# Xylem sap phenolics in poplar at low versus intermediate nitrate supply

Greenhouse poplars (Populus × canescens, clone INRA 717-1B4) fed nitrate were given either 0.4 mM or 2 mM KNO3 for three weeks after an eight-week pretreatment. Xylem sap was collected from the cut stumps by root pressure. The comparison examines how nitrogen limitation alters the phenolic and salicinoid defense compounds moving from roots to shoots.

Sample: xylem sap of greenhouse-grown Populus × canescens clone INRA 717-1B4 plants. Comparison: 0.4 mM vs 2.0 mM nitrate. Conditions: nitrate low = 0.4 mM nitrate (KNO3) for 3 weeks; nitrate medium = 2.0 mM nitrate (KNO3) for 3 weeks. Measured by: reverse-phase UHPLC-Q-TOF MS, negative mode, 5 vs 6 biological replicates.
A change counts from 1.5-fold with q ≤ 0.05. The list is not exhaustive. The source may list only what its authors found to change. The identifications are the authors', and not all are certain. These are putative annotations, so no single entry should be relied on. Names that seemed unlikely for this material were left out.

Of 36 compounds compared, 34 were higher and 1 lower in “nitrate low” than in “nitrate medium”.

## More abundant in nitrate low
Catechin — 18-fold, 5/5 agree
G(8-O-4)S(8-O-4)S(8-8)S — 9.3-fold, 5/5 agree
Populin — 6.7-fold, 5/5 agree
Aromadendrin 7-O-glucoside — 6.2-fold, 5/5 agree
1-O-p-Coumaroyl-beta-D-glucose — 4.9-fold, 5/5 agree
4-Hydroxybenzoic acid glucoside — 4.6-fold, 5/5 agree
G(8-O-4)S(8-O-4)X(8-O-4)X — 3.8-fold, 5/5 agree
2'-O-Acetylsalicin — 3.5-fold, 5/5 agree
G(8-O-4)G(8-O-4)S(8-8)S — 3.4-fold, 5/5 agree
Salicylic acid — 3.3-fold, 5/5 agree
Caffeic acid 3-glucoside — 3.3-fold, 5/5 agree
Galloyl glucose — 3.1-fold, 5/5 agree
Trichocarposide — 3.1-fold, 5/5 agree
Salirepin — 2.9-fold, 5/5 agree
Salicortin — 2.9-fold, 5/5 agree
Dihydroxybenzoic acid — 2.8-fold, 5/5 agree
Grandidentatin — 2.8-fold, 5/5 agree
Tremulacin — 2.5-fold, 5/5 agree
G(8-O-4)X — 2.4-fold, 5/5 agree
Isograndidentatin A — 2.4-fold, 5/5 agree
G(8-O-4)S(8-5)G — 2.3-fold, 5/5 agree
G(8-O-4)G(8-O-4)S(8-5)G — 2.3-fold, 5/5 agree
Salicyloylsalicin — 2.3-fold, 5/5 agree
G(8-O-4)S — 2.2-fold, 5/5 agree
Vanillic acid glucoside — 2.2-fold, 5/5 agree
Syringic acid glucoside — 2.2-fold, 5/5 agree
threo-Guaiacylglycerol beta-coniferyl ether — 2.1-fold, 5/5 agree
7-O-Methylnaringenin furanosyl-(1-6)-glucopyranoside — 2.1-fold, 5/5 agree
Salicin — 2-fold, 5/5 agree
Gentisic acid 5-O-glucoside — 2-fold, 5/5 agree
G(8-O-4)G — 1.8-fold, 5/5 agree
Salicylic acid glucoside — 1.8-fold, 5/5 agree
G(8-O-4)X(8-O-4)X — 1.8-fold, 5/5 agree
Arbutin — 1.7-fold, 5/5 agree

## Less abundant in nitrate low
2-Hydroxybenzyl alcohol — 3.4-fold, 5/5 agree

Nearly all detected phenolics are higher in sap from plants on low nitrate. The largest increases are in catechin (17.9-fold), an oligolignol tetramer, populin and aromadendrin 7-O-glucoside. Salicyl alcohol (2-hydroxybenzyl alcohol) is the exception and decreases (3.4-fold).